== Intestinal metabolites in LPS-induced septic versus control C57BL/6 mice (negative ion mode) ==

Sepsis was modelled in C57BL/6 mice by injecting lipopolysaccharide (LPS), the outer-membrane endotoxin of Gram-negative bacteria that triggers a strong innate immune response. Intestinal tissue from septic and control mice was extracted with cold methanol and profiled by untargeted reverse-phase LC-MS in negative ion mode. The wider study tested whether berberine, a plant isoquinoline alkaloid, protects the gut barrier in this model.

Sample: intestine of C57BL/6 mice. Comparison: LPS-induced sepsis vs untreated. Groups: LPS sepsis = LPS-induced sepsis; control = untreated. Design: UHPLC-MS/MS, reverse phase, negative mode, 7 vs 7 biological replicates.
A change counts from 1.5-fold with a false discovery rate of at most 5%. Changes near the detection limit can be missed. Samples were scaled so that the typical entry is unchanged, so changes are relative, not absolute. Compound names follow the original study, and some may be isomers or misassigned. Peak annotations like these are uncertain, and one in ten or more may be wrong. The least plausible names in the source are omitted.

Of 138 compounds tested, 6 were higher and 7 lower in “LPS sepsis” than in “control”.

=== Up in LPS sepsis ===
Metabolite,Fold,Replicates agreeing,q
cAMP,24x,7/7,0.04
Met-Leu,3.3x,7/7,0.04
Val-Val,3.1x,7/7,0.03
Leu-Val,2.6x,7/7,0.04
Gln-Tyr,2.1x,7/7,0.04
Leu-Ile,2.1x,7/7,0.04

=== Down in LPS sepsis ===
Compound,Fold,Replicates agreeing,q
p-Cresol sulfate,12x,6/7,0.04
LPE P-18:1,6.7x,7/7,0.03
LPE P-16:0,5.7x,7/7,0.03
FA 22:5,5.2x,7/7,0.04
Dihomo-gamma-linolenic acid,3.4x,7/7,0.04
Uric acid,3.1x,7/7,0.02
N-Glycolylneuraminic acid,1.8x,7/7,0.04

Several short dipeptides, mostly of branched-chain and other hydrophobic amino acids, are higher in septic intestine, while plasmalogen lysophosphatidylethanolamines, long-chain polyunsaturated fatty acids and the microbial metabolite p-cresol sulfate are lower. cAMP shows by far the largest rise. The intestinal segment is not specified and the tissue may include luminal contents.